PI 34:1

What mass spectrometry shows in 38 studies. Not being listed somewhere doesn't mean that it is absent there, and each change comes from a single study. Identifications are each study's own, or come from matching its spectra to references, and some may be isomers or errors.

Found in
• blood plasma (Homo sapiens)  6 studies
• blood serum (Homo sapiens)  3 studies
• liver (Mus musculus)  3 studies
• whole organism (Caenorhabditis elegans)  1 study
• liver (Canis lupus familiaris)  1 study
• lung (Canis lupus familiaris)  1 study
• lung (Canis lupus familiaris with Toxocara canis)  1 study
• CHO-K1 GS cells (Cricetulus griseus)  1 study
• CHO-K1 cells (Cricetulus griseus)  1 study
• CHO-S cells (Cricetulus griseus)  1 study
• CHO DG44 cells (Cricetulus griseus)  1 study
• CHO-DXB11 cells (Cricetulus griseus)  1 study
• MDA-MB-468 cells (Homo sapiens)  1 study
• iPSC-derived brain organoids (Homo sapiens)  1 study
• neuroblastoma PDX-derived organoid cells (Homo sapiens)  1 study
• breast milk (Homo sapiens)  1 study
• meningioma (Homo sapiens)  1 study
• THP-1 macrophages (Homo sapiens)  1 study
• esophageal squamous cell carcinoma cells (Homo sapiens)  1 study
• brain organoids (Homo sapiens)  1 study
• OVCAR-8 cells (Homo sapiens)  1 study
• gastrocnemius muscle (Mus musculus)  1 study
• spleen B cells (Mus musculus)  1 study
• heart (Mus musculus)  1 study
• inner ear (Mus musculus)  1 study
• brown adipose tissue (Mus musculus)  1 study
• glioma (Mus musculus)  1 study
• alveolar macrophages (Mus musculus)  1 study
• longissimus dorsi muscle (Ovis aries)  1 study
• cultured cells (Saccharomyces cerevisiae)  1 study
• cultured cells (Schizosaccharomyces pombe)  1 study
• flower (Vitex negundo)  1 study
• stem (Vitex negundo)  1 study

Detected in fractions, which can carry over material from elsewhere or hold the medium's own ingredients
• flight muscle, mitochondria (Drosophila melanogaster)  1 study
• liver, microsomes (Gadus morhua)  1 study

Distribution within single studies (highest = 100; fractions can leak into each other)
• Vitex negundo: flower 100, stem 52, leaf 3

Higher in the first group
• cwh43 G753R mutant vs wild type, in Schizosaccharomyces pombe cells: 2.1× (n=4)
• MBOAT7 sgRNA vs non-targeting sgRNA, both in non-targeting control background, in human OVCAR-8 ovarian carcinoma cells: 2.2× (n=3)

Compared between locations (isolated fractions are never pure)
• flower vs leaf, in Vitex negundo: 28× higher (n=3)
• stem vs leaf, in Vitex negundo: 14× higher (n=3)